**CAR 11:0**

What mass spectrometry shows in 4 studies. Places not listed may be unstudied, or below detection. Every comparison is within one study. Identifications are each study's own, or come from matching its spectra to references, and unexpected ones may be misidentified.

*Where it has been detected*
- blood plasma (Homo sapiens)  3 studies
- blood (Homo sapiens)  1 study
- urine (Homo sapiens)  1 study